== Lipid species in EDTA blood plasma of healthy adult humans by targeted LC-MS/MS ==

Platelet-poor EDTA plasma was collected from healthy adult volunteers. Lipids were extracted with a single-phase butanol/methanol method and measured by reverse-phase LC coupled to a triple quadrupole mass spectrometer in positive-ion multiple reaction monitoring. The transitions were designed with LipidCreator, an open-source tool that computes precursor and fragment masses for targeted lipidomics assays. The study was set up to check these assays against published values for the NIST SRM 1950 plasma reference material.

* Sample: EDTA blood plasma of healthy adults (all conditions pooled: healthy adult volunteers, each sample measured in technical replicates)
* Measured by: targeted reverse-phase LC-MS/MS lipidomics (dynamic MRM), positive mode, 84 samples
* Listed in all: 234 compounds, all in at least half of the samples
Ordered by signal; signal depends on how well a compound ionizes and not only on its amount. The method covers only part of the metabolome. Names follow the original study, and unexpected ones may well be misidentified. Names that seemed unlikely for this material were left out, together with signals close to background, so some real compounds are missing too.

PC 34:2; PC 34:1; PC 36:2; PC 36:4; SM 34:1; LPC 16:0; PC 38:4; PC 38:6; PC 36:3; LPC 18:2; CE 18:2; TG 18:2_34:2; PC 38:5; PC 36:1; LPC 18:1; PC 40:6; TG 16:0_36:4; LPC 18:0; SM 36:1; PC 32:0; PC 32:1; SM 34:0; SM 41:1.
SM 34:2; PC 38:3; TG 18:2_36:2; TG 18:0_36:2; SM 36:2; PC P-36:4; TG 18:1_36:4; PC 36:5; SM 38:1; CE 22:6; TG 52:1; TG 18:1_34:3; LPC 20:4; PC 34:3; PC 35:2; SM 41:2; SM 38:2; SM 32:1; SM 37:2; PC 40:5; PC 40:7; CE 18:1; TG 18:1_32:2.
PC 30:0; TG 18:1_33:1; PC 33:2; PI 38:4; PC 35:3; SM 33:1; TG 16:0_32:2; TG 16:0_33:1; TG 18:1_30:1; SM 39:1; PC 32:2; LPC 22:6; PC 33:1; PC 35:1; PC 34:0; PI 36:2; Cer 18:1;O2/24:0; TG 50:0; TG 18:0_36:4; LPC 20:3; PC 37:4; TG 16:0_35:2; TG 20:4_36:2.
SM 35:1; LPC 15:0; CE 18:3; TG 17:0_36:2; LPC 16:1; CE 20:3; PC 40:4; PC P-34:3; PE P-18:0/20:4; PC O-34:4; PE 38:4; DG 16:0_18:1; TG 22:6_36:2; PE P-16:0/20:4; PE 36:2; PC 39:6; PE 38:6; PC 40:8; LPC O-16:0; PC 35:4; LPC 17:0; PC 31:0; PC P-36:5.
Cer 18:1;O2/24:1; LPC 14:0; PC 38:7; PE P-16:0/22:6; LPC O-18:0; PC 34:4; PC 33:0; LPC 22:5; PC 36:0; CE 22:5; PE P-18:0/22:6; PC P-32:1; Cer 18:1;O2/22:0; LPC 20:5; SM 32:2; PE 36:4; PE 34:2; PE P-18:0/18:2; SM 36:3; PE 40:6; LPC O-18:1; LPC 18:3; DG 18:2_18:2.
PE P-16:0/18:2; DG 16:0_18:2; PC 37:6; PI 36:4; HexCer 18:1;O2/24:1; PC 36:6; PI 36:1; LPC 20:2; PI 38:3; HexCer 18:1;O2/22:0; PI 34:1; SM 35:2; LPE 18:2; DG 18:0_18:2; PE O-38:5; PC 28:0; PE O-38:4; PE 38:5; PE 38:3; PE 34:1; PE 36:3; PE P-16:0/22:5; SM 32:0.
PC P-30:0; PI 40:5; PE 36:1; PI 40:6; CE 16:1; LPC 20:1; PI 38:5; CE 22:4; LPC 17:1; LPE 20:4; PI 36:3; LPE 18:0; LPE 16:0; LPE 18:1; SM 31:1; PC 39:5; LPE 22:6; DG 18:1_18:3; PE O-40:6; PE P-18:0/18:1; PE P-18:0/22:5; PE P-20:0/20:4; PE P-16:0/18:1.
DG 16:1_18:1; LPC 26:0; CE 18:0; PE 40:5; PC 31:1; CE 20:2; LPC O-24:0; Hex2Cer 18:1;O2/16:0; PE 40:7; LPC O-24:1; LPC 20:0; Cer 18:1;O2/16:0; HexCer 18:1;O2/16:0; DG 18:2_20:4; PC 29:0; PC 39:7: found in 83 of 84; PI 38:6; PE O-40:7; SM 34:3;O2; Cer 18:1;O2/20:0; PC 35:0; PE O-34:1; DG 16:0_22:6.
PE O-34:2; DG 16:0_20:4; LPC O-20:0; PC 32:3; LPC O-22:1; LPC O-22:0; PE O-36:3; PC 35:5; PC 33:3: found in 81 of 84; PE O-40:5; PC 34:5; PC 38:2; CE 17:1; Cer 18:0;O2/22:0; PS 36:1; Cer 18:0;O2/24:1; LPC 24:0; PE O-36:5; PI 40:4; Cer 18:1;O2/18:0; LPC O-20:1; CE 24:1; LPC O-24:2.
CE 20:1; PE 36:5; PE 40:4; PI 32:1; PI 38:2; PE 34:3; LPC 22:0; PG 34:1; CE 17:0; HexCer 18:1;O2/20:0; Hex2Cer 18:1;O2/24:1; Hex3Cer 18:1;O2/16:0; DG 14:0_18:2; PI 32:0; LPC 22:1; HexCer 18:1;O2/18:0; PS 40:6: found in 82 of 84; CE 22:1; CE 16:2; PE 35:1; LPI 20:4; PI 34:0; PG 36:1.
Hex3Cer 18:1;O2/24:1; PE 32:0; LPI 18:2; Hex3Cer 18:1;O2/22:0.

Phosphatidylcholines lead the list, led by PC 34:2, PC 34:1 and PC 36:2, followed by sphingomyelin SM 34:1 and lysophosphatidylcholines such as LPC 16:0. Ionization efficiency also differs between lipid classes, so rank order across classes (for example cholesteryl esters or triglycerides against phosphatidylcholines) does not directly reflect relative amounts. The 84 replicates are four technical repeats of plasma from each of 21 individuals, not 84 separate donors.